# Metabolites in colonic contents of unstressed C57BL/6J mice (negative ion mode)

Colonic contents were collected from unstressed C57BL/6J mice that served as controls in a chronic restraint stress study of depression-like behaviour and gut mucosal immunity. The extracts were profiled by untargeted reversed-phase liquid chromatography with high-resolution mass spectrometry in negative ion mode. Colonic contents mix undigested diet, host secretions such as bile and shed cells, and products of the gut microbiota.

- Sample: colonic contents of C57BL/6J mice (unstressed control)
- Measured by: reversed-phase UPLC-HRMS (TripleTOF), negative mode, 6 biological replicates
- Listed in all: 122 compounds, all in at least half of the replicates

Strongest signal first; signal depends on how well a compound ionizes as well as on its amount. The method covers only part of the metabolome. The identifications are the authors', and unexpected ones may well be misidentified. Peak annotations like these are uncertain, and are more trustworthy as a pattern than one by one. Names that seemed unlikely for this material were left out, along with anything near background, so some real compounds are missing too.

| Rank | Molecule |
| --- | --- |
| 1 | Arachidonic acid |
| 2 | Palmitic acid |
| 3 | Deoxycholic acid |
| 4 | FA 20:3 |
| 5 | 13-HODE |
| 6 | Cholesterol sulfate |
| 7 | alpha-Muricholic acid |
| 8 | LPE 16:0 |
| 9 | LPC 16:0 |
| 10 | Allolithocholic acid |
| 11 | FA 22:5 |
| 12 | 9,10,13-Trihydroxystearic acid |
| 13 | Azelaic acid |
| 14 | PE 18:2_18:2 |
| 15 | LPG 16:0 |
| 16 | LPE 18:0 |
| 17 | Leucine |
| 18 | LPE 18:2 |
| 19 | LPC 18:2 |
| 20 | LPC 18:0 |
| 21 | LPC 18:1 |
| 22 | Sebacic acid |
| 23 | 3,7-Dihydroxy-12-oxocholanoic acid |
| 24 | PC 18:0_20:4 |
| 25 | PE 16:0_18:1 |
| 26 | LPE 18:1 |
| 27 | N-Acetylneuraminic acid |
| 28 | PE 18:0_20:4 |
| 29 | PE P-18:0/22:6 |
| 30 | 12,13-DiHOME |
| 31 | 3-(3-Hydroxyphenyl)propanoic acid |
| 32 | Mannose |
| 33 | FA 20:2 |
| 34 | LPE 14:0 |
| 35 | Heptadecanoic acid |
| 36 | PE 16:0_16:0 |
| 37 | Suberic acid |
| 38 | Tyrosine |
| 39 | Uridine |
| 40 | PE P-18:0/18:2 |
| 41 | 9-HOTrE |
| 42 | 12alpha-Hydroxy-3-oxo-5beta-cholanoic acid |
| 43 | O-Desmethylangolensin |
| 44 | LPC 20:4 |
| 45 | Taurine |
| 46 | 9,10-DiHOME |
| 47 | Pantothenic acid |
| 48 | Enterolactone |
| 49 | Ferulic acid |
| 50 | Behenic acid |
| 51 | N-Acetylgalactosamine |
| 52 | Taurochenodeoxycholic acid |
| 53 | LPC 16:1 |
| 54 | Daidzein |
| 55 | 4-Pyridoxic acid |
| 56 | Dihydroferulic acid |
| 57 | Pseudouridine |
| 58 | PI 18:0_20:4 |
| 59 | Deoxyguanosine |
| 60 | Phe-Pro |
| 61 | 3-Hydroxymyristic acid |
| 62 | FA 24:1 |
| 63 | Glycerophosphoinositol |
| 64 | LPE 16:1 |
| 65 | 2'-Deoxyinosine |
| 66 | Hexadecanedioic acid |
| 67 | Valine |
| 68 | LPC 14:0 |
| 69 | gamma-Glu-Leu |
| 70 | Ethylmalonic acid |
| 71 | 4-Hydroxyphenylacetic acid |
| 72 | Kynurenic acid |
| 73 | Glycerophosphoglycerol |
| 74 | PI 16:0_20:4 |
| 75 | Cer 18:1;O2/16:0 |
| 76 | Taurolithocholic acid |
| 77 | Guanine |
| 78 | Caprylic acid |
| 79 | Threonic acid |
| 80 | Deoxyuridine |
| 81 | Bilirubin |
| 82 | Ketoleucine |
| 83 | LPC 22:6 |
| 84 | Phenylacetic acid |
| 85 | Gly-Leu |
| 86 | Hydroxyoctanoic acid |
| 87 | Succinic acid |
| 88 | Aspartic acid |
| 89 | 3-(3-Hydroxyphenyl)propionic acid sulfate |
| 90 | Adrenic acid |
| 91 | Indole-3-carboxaldehyde |
| 92 | Proline |
| 93 | Malic acid |
| 94 | Citrulline |
| 95 | Picolinic acid |
| 96 | Xanthosine |
| 97 | Gluconic acid |
| 98 | Indolelactic acid |
| 99 | Enterodiol |
| 100 | Pimelic acid |
| 101 | Indole-3-propionic acid |
| 102 | Glucosamine 6-phosphate |
| 103 | p-Cresol sulfate |
| 104 | 4-Hydroxyphenyllactic acid |
| 105 | Thymine |
| 106 | Histidine |
| 107 | N-Acetylmuramic acid |
| 108 | Glycerophosphoethanolamine |
| 109 | 5-Aminopentanoic acid |
| 110 | Deoxyadenosine |
| 111 | 7-Methylguanine |
| 112 | 2-Hydroxybutyric acid |
| 113 | Urocanic acid |
| 114 | Glycerol 3-phosphate |
| 115 | 4-Hydroxycinnamic acid |
| 116 | Phenylpyruvic acid |
| 117 | Phenol sulfate |
| 118 | FAD |
| 119 | Xanthurenic acid |
| 120 | SM 18:1;O2/24:1 |
| 121 | N-Acetylornithine |
| 122 | Creatinine |

Free fatty acids such as arachidonic and palmitic acid lead the list. The secondary bile acid deoxycholic acid, a product of bacterial modification of host bile acids, is also prominent, as is the rodent primary bile acid alpha-muricholic acid. Plant-derived compounds such as daidzein, ferulic acid and the microbial products enterolactone and O-desmethylangolensin most likely reflect soy and plant material in standard chow transformed by gut bacteria.